## Ser-His

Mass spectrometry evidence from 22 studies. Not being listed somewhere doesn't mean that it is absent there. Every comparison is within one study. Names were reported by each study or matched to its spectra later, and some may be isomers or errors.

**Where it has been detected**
* liver (Mus musculus)	3 studies
* feces (Homo sapiens)	2 studies
* intestinal contents (Larimichthys crocea)	2 studies
* intestinal contents (Acrossocheilus fasciatus)	1 study
* liver (Bos grunniens)	1 study
* intestinal contents (Cyprinus carpio)	1 study
* intestine (Eleutheronema tetradactylum)	1 study
* cecum (Gallus gallus)	1 study
* jejunal contents (Gallus gallus)	1 study
* liver (Homo sapiens)	1 study
* A549 cells (Homo sapiens)	1 study
* saliva (Homo sapiens)	1 study
* MPC-5 cells (Mus musculus)	1 study
* tumor-associated macrophages (Mus musculus)	1 study
* intestine (Mus musculus)	1 study
* feces (Mus musculus)	1 study
* colon contents (Mus musculus)	1 study

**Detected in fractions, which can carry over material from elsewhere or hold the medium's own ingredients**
* cultured cells, outer membrane vesicles (Lactococcus lactis)	1 study

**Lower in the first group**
* Newcastle disease virus infection (MOI 3, 24 h) vs mock, in human A549 lung carcinoma cells: 1.9-fold (n=5)